**PE P-16:0_18:3**

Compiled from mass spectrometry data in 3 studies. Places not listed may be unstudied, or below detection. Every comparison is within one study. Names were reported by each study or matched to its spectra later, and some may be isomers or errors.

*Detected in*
• breast cancer cell lines (Homo sapiens): 1 study
• alveolar macrophages (Mus musculus): 1 study
• blubber (Tursiops truncatus): 1 study